# Semen metabolites in men aged 45-54 compared with men aged 26-30 (HILIC LC-MS, negative ion mode)

Whole semen from healthy men aged 45 to 54 was compared with semen from men aged 26 to 30. Men with metabolic disease, long-term toxin, tobacco or alcohol exposure, or known causes of infertility were excluded. Polar metabolites were measured by hydrophilic-interaction chromatography and high-resolution mass spectrometry in negative ion mode. Because each group is made up of different men, differences can reflect diet, kidney function or lifestyle that come with age, as well as changes in the reproductive glands.

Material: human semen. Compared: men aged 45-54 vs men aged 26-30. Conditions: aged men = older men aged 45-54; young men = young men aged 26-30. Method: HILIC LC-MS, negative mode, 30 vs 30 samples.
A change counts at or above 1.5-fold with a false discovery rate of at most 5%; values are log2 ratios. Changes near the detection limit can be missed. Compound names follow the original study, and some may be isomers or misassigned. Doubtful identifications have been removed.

Of 130 compounds compared, 5 were higher and 3 lower in “aged men” than in “young men”.

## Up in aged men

| Compound | Log2 fold change | Replicates agreeing | q |
| --- | --- | --- | --- |
| Cystine | +1.0 | 26/30 | 0.02 |
| Phenylacetylglutamine | +1.0 | 22/30 | 0.03 |
| Hippuric acid | +1.0 | 24/30 | 0.03 |
| Indoxyl sulfate | +0.9 | 23/30 | 0.03 |
| FA 18:3 | +0.8 | 27/30 | 0.02 |

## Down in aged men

| Name | Log2 fold change | Replicates agreeing | q |
| --- | --- | --- | --- |
| Pro-Ala | -0.9 | 24/30 | 0.02 |
| LPE 18:1 | -0.8 | 24/30 | 0.02 |
| LPE 16:0 | -0.8 | 21/30 | 0.03 |

Three of the compounds higher in the older men, phenylacetylglutamine, hippuric acid and indoxyl sulfate, are co-metabolites formed by gut bacteria and the host and are cleared by the kidney, so they may reflect systemic rather than reproductive changes with age. The two lysophosphatidylethanolamines, LPE 16:0 and LPE 18:1, are lower in the older group.